**2,6-Dihydroxybenzoic acid**

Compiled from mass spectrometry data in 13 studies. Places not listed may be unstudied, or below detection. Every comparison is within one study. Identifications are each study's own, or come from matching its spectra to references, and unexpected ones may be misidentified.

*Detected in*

* blood plasma (Homo sapiens) [7 studies]
* feces (Homo sapiens) [2 studies]
* blood serum (Homo sapiens) [2 studies]
* seed (Amaranthus caudatus) [1 study]
* seed (Amaranthus cruentus) [1 study]
* seed (Amaranthus hypochondriacus) [1 study]
* urine (Homo sapiens) [1 study]
* cecal contents (Mus musculus) [1 study]
* grain (Oryza sativa) [1 study]

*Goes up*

* dehusked grain of Hassawi red rice (Oryza sativa) | hd4 mutant vs wild type | 1.6x (n=3)
* dehusked grain of Hassawi red rice (Oryza sativa) | multiplex Hd2/Hd4/Hd5/GS3/GN1a/Sd1 mutant vs wild type | 2.2x (n=3)

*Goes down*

* urine (spot and 24-h) of adults in an inpatient feeding trial | ultra-processed diet vs unprocessed diet (2 weeks each, crossover) | 1.9x (n=20)